Leu-Pro

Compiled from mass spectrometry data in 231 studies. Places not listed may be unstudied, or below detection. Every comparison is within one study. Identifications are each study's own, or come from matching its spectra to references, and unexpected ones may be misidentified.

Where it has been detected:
• feces (Mus musculus)	21 studies
• feces (Homo sapiens)	14 studies
• colon contents (Mus musculus)	8 studies
• rumen fluid (Bos taurus)	7 studies
• cecal contents (Mus musculus)	6 studies
• liver (Mus musculus)	6 studies
• blood serum (Homo sapiens)	4 studies
• saliva (Homo sapiens)	4 studies
• blood plasma (Homo sapiens)	4 studies
• blood serum (Mus musculus)	4 studies
• blood serum (Bos taurus)	3 studies
• cecal contents (Gallus gallus)	3 studies
• colon (Mus musculus)	3 studies
• intestinal contents (Mus musculus)	3 studies
• feces (Rattus norvegicus)	3 studies
• cultured cells (Bacillus siamensis)	2 studies
• blood plasma (Bos taurus)	2 studies
• feces (Bos taurus)	2 studies
• rectal contents (Bos taurus)	2 studies
• cultured cells (Chlorella sp.)	2 studies
• root (Glycine max)	2 studies
• intestinal contents (Larimichthys crocea)	2 studies
• hippocampus (Mus musculus)	2 studies
• brain (Mus musculus)	2 studies
• liver (Oncorhynchus mykiss)	2 studies
• liver (Rattus norvegicus)	2 studies
• feces (Sus scrofa)	2 studies
• intestinal contents (Acrossocheilus fasciatus)	1 study
• skin (Ahaetulla prasina)	1 study
• cultured cells (Alexandrium pacificum)	1 study
• jejunal contents (Anas platyrhynchos)	1 study
• feces (Andrias davidianus)	1 study
• embryo (Anopheles gambiae)	1 study
• liver (Aquarana catesbeiana)	1 study
• leaf (Arabidopsis thaliana)	1 study
• leaf (Arabidopsis thaliana with Botrytis cinerea)	1 study
• whole plant (Arabidopsis thaliana)	1 study
• mycelium (Aspergillus fumigatus)	1 study
• fruiting body (Auricularia heimuer)	1 study
• cultured cells (Auxenochlorella pyrenoidosa)	1 study
• cultured cells (Bacteria)	1 study
• hemolymph (Bombus terrestris)	1 study
• whole organism (Bombyx mori)	1 study
• liver (Bos grunniens)	1 study
• rumen fluid (Bos grunniens)	1 study
• jejunum (Bos grunniens)	1 study
• jejunum (Bos grunniens with Escherichia coli)	1 study
• jejunum (Bos grunniens with Escherichia coli with Pediococcus pentosaceus)	1 study
• liver (Bos taurus)	1 study
• rumen epithelium (Bos taurus)	1 study
• milk (Bos taurus)	1 study
• colostrum (Bos taurus)	1 study
• leaf (Camellia sinensis)	1 study
• tea infusion (Camellia sinensis)	1 study
• ovary (Canis lupus familiaris)	1 study
• rectal contents (Capra hircus)	1 study
• rumen fluid (Capra hircus)	1 study
• blood serum (Capra hircus)	1 study
• ovary (Capra hircus)	1 study
• uterus (Capra hircus)	1 study
• feces (Cervus elaphus)	1 study
• leaf (Chimonobambusa quadrangularis)	1 study
• cultured cells (Chlorella)	1 study
• fruit pith (Citrus reticulata)	1 study
• pistil (Clematis)	1 study
• intestinal contents (Cyprinus carpio)	1 study
• mycelium (Cytospora chrysosperma)	1 study
• bulbil (Dioscorea polystachya)	1 study
• head (Drosophila melanogaster)	1 study
• gut (Eisenia fetida)	1 study
• intestine (Eleutheronema tetradactylum)	1 study
• jejunal contents (Gallus gallus)	1 study
• tuber (Gastrodia elata with Heyndrickxia coagulans)	1 study
• leaf (Ginkgo biloba)	1 study
• leaf (Glycine max)	1 study
• seed (Glycine max)	1 study
• stem (Glycine max)	1 study
• cultured cells (Hannaella zeae)	1 study
• liver (Homo sapiens)	1 study
• colorectal tumor (Homo sapiens)	1 study
• NCI-H28 cells (Homo sapiens)	1 study
• HK-2 cells (Homo sapiens)	1 study
• stomach (Homo sapiens)	1 study
• colon (Homo sapiens)	1 study
• breast milk (Homo sapiens)	1 study
• skin fibroblasts (Homo sapiens)	1 study
• seminal plasma (Homo sapiens)	1 study
• platelets (Homo sapiens)	1 study
• biliary organoids (Homo sapiens)	1 study
• AGS cells (Homo sapiens with Helicobacter pylori)	1 study
• AGS cells (Homo sapiens with Helicobacter pylori with Latilactobacillus sakei)	1 study
• AGS cells (Homo sapiens)	1 study
• corneal epithelial cells (Homo sapiens)	1 study
• corneal epithelial cells (Homo sapiens with Panax notoginseng)	1 study
• A2780/DDP cells (Homo sapiens)	1 study
• semen (Homo sapiens)	1 study
• activated T cells (Homo sapiens)	1 study
• urine (Homo sapiens)	1 study
• mycelium (Kitasatospora aureofaciens)	1 study
• forewing (Lycorma delicatula)	1 study
• flower bud (Malus domestica)	1 study
• intestinal contents (Micropterus salmoides)	1 study
• lung (Mus musculus)	1 study
• chondrocytes (Mus musculus)	1 study
• duodenal contents (Mus musculus)	1 study
• jejunal contents (Mus musculus)	1 study
• ileal contents (Mus musculus)	1 study
• sperm (Mus musculus)	1 study
• tumor-associated macrophages (Mus musculus)	1 study
• oral squamous cell carcinoma (Mus musculus)	1 study
• femur (Mus musculus)	1 study
• jejunum (Mus musculus)	1 study
• medial prefrontal cortex (Mus musculus)	1 study
• feces (Mus musculus with Limosilactobacillus fermentum)	1 study
• 4T1 tumor (Mus musculus)	1 study
• blood plasma (Mus musculus)	1 study
• colonic contents (Mus musculus)	1 study
• gut contents (Mus musculus)	1 study
• articular cartilage (Mus musculus)	1 study
• bone marrow monocytes (Mus musculus)	1 study
• leaf (Nicotiana benthamiana)	1 study
• root (Nicotiana tabacum)	1 study
• abdominal aorta (Oryctolagus cuniculus)	1 study
• leaf sheath (Oryza sativa)	1 study
• rumen fluid (Ovis aries)	1 study
• longissimus dorsi muscle (Ovis aries)	1 study
• colonic contents (Ovis aries)	1 study
• blood serum (Ovis aries)	1 study
• feces (Panthera tigris altaica)	1 study
• hemolymph (Plagiodera versicolora)	1 study
• leaf (Populus deltoides)	1 study
• phloem (Populus deltoides)	1 study
• cultured cells (Proteus mirabilis)	1 study
• root (Prunus mume with Prunus persica)	1 study
• root (Prunus mume)	1 study
• cecal contents (Rattus norvegicus)	1 study
• esophagus (Rattus norvegicus)	1 study
• kidney (Rattus norvegicus)	1 study
• myocardium (Rattus norvegicus)	1 study
• intestinal contents (Rattus norvegicus)	1 study
• feces (Rhinolophus ferrumequinum)	1 study
• cultured cells (Roseovarius nubinhibens)	1 study
• cultured cells (Saccharomyces cerevisiae)	1 study
• cultured cells (Salmonella enterica)	1 study
• intestine (Seriola dumerili)	1 study
• intestinal contents (Siniperca chuatsi)	1 study
• fruit (Solanum lycopersicum)	1 study
• shoot (Solanum tuberosum)	1 study
• cultured cells (Staphylococcus aureus)	1 study
• cultured cells (Streptomyces coelicolor)	1 study
• cultured cells (Streptomyces virginiae)	1 study
• blood plasma (Sus scrofa)	1 study
• endometrium (Sus scrofa)	1 study
• colon contents (Sus scrofa)	1 study
• placenta (Sus scrofa)	1 study
• pupa (Telenomus remus)	1 study
• feces (Trachemys scripta elegans)	1 study
• fruiting body (Tremella fuciformis)	1 study
• seminal plasma (Tursiops truncatus)	1 study
• mycelium (Verticillium dahliae)	1 study
• cane (Vitis vinifera)	1 study
• compost (microbial community)	1 study
• aerobic granular sludge (microbial community)	1 study
• rhizosphere soil (microbial community with Zea mays)	1 study
• compost (microbial community with Agaricus bisporus)	1 study
• hindgut (microbial community with Bombus terrestris)	1 study

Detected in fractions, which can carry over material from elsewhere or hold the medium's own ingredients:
• root exudate, root exudates (Arabidopsis thaliana)	1 study
• cultured cells, culture medium (Aspergillus fumigatus)	1 study
• cultured cells, culture medium (Bacillus subtilis)	1 study
• leaf surface, surface exudates (Lactuca sativa with Escherichia coli)	1 study
• cultured cells, culture medium (Myxococcus xanthus)	1 study
• hydroponic culture solution, root exudates (Pseudostellaria heterophylla)	1 study
• hydroponic culture solution, root exudates (Pseudostellaria heterophylla with Peucedanum praeruptorum)	1 study
• cultured cells, culture medium (Saccharomyces cerevisiae)	1 study
• gut microbiome culture, culture medium (microbial community)	1 study

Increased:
• podophyllotoxin (20 mg/kg/day) vs control — serum of Sprague-Dawley rats — 1.8-fold (n=7)
• confrontation culture with fungal pathogen vs KH13 grown alone — mycelium of Streptomyces strain KH13 (Streptomyces virginiae) scraped from CPDA plates — 1.8-fold (n=3)
• 36-38 h vs 4-6 h after laying, dsGFP control embryos — embryos laid by blood-fed Anopheles gambiae females — 2.5-fold (n=3)
• acute GVHD (bone marrow plus T cells) vs bone marrow only transplant — colonic feces of BALB/c recipient mice 14 days after allogeneic transplantation — 7.8-fold (n=6)
• Rosenbergiella nectarea mono-colonization vs germ-free — hemolymph of third-instar Plagiodera versicolora larvae — 2.5-fold (n=3)
• LPS-induced acute lung injury vs PBS — lung tissue of mice — 2.6-fold (n=10)
• Prunus mume rootstock vs Prunus persica rootstock — root graft interface of Prunus mume 'Longyan' grafted plants — 2.1-fold (n=6)
• lactating cows vs growing heifers, normal period — rumen fluid of lactating Holstein cows vs rumen fluid of Holstein growing heifers — 2-fold (n=6)
• gonadotropin-treated idiopathic hypogonadotropic hypogonadism vs healthy — seminal plasma of men — 3.6-fold (n=13)

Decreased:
• 10 mM lactic acid vs control medium (12 days) — human T cells expanded in culture from peripheral blood mononuclear cells after anti-CD3/CD28 activation — 1.6-fold (n=4)
• NSCLC model vs control — serum of mice — 1.6-fold (n=8)
• critical vs asymptomatic COVID-19 — serum of adult COVID-19 patients without major comorbidities — 4-fold (n=5)
• fatal vs asymptomatic COVID-19 — serum of adult COVID-19 patients without major comorbidities — 2.6-fold (n=16)
• expansion stage (115 days) vs initiation stage (70 days) — bulbils of field-grown Tiegun yam (Dioscorea polystachya) — 32-fold (n=6)
• low florfenicol vs none, both with PLA microplastics — Auxenochlorella pyrenoidosa cells from 60-day co-cultures with lake-water bacteria — 2.2-fold (n=3)
• broth after Fusobacterium mortiferum growth vs uninoculated broth — brain heart infusion broth culture medium of Fusobacterium mortiferum ATCC 25557 — 3-fold (n=4)
• maternal AgTL2 knockdown vs dsGFP control, embryos at 36-38 h after laying — embryos laid by blood-fed Anopheles gambiae females — 2.6-fold (n=3)
• capsaicin (4 weeks) vs placebo — feces of specific pathogen-free mice — 4.4-fold (n=6)
• high-fat high-sucrose diet vs low-fat low-sucrose diet — liver of C57BL/6 mice — 1.5-fold (n=8)
• 2 months old vs newborn — ovaries of female Jining Gray goats — 2.2-fold (n=5)